## Met-Leu

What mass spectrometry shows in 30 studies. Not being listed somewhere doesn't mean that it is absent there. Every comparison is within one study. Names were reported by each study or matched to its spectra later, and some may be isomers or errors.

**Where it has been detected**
  feces (Mus musculus)  6 studies
  feces (Homo sapiens)  4 studies
  cecal contents (Mus musculus)  2 studies
  intestinal contents (Mus musculus)  2 studies
  intestinal contents (Acrossocheilus fasciatus)  1 study
  fruiting body (Auricularia heimuer)  1 study
  cultured cells (Bacillus siamensis)  1 study
  bulbil (Dioscorea polystachya)  1 study
  cecal contents (Gallus gallus)  1 study
  bronchoalveolar lavage fluid (Homo sapiens)  1 study
  saliva (Homo sapiens)  1 study
  intestinal contents (Micropterus salmoides)  1 study
  colon contents (Mus musculus)  1 study
  liver (Mus musculus)  1 study
  intestine (Mus musculus)  1 study
  mycelium (Penicillium italicum)  1 study
  cultured cells (Salmonella enterica)  1 study
  fruit (Solanum lycopersicum)  1 study

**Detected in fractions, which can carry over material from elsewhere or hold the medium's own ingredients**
  cultured cells, culture medium (Enterococcus faecium)  1 study
  cultured cells, culture medium (Lacticaseibacillus rhamnosus)  1 study
  synthetic bacterial community culture, culture medium (microbial community)  1 study

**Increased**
  intestinal contents of male C57BL/6J mice; 24 h fasting vs ad libitum feeding: 4.5-fold (n=5)
  intestine of C57BL/6 mice; LPS-induced sepsis vs untreated: 3.3-fold (n=7)

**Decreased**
  bulbils of field-grown Tiegun yam (Dioscorea polystachya); expansion stage (115 days) vs initiation stage (70 days): 4.3-fold (n=6)
  bulbils of field-grown Tiegun yam (Dioscorea polystachya); maturation stage (about 175-180 days) vs expansion stage (115 days): 2.8-fold (n=6)
  feces of male C57BL/6J mice; cefaclor exposure vs no antibiotic: 3.1-fold (n=10)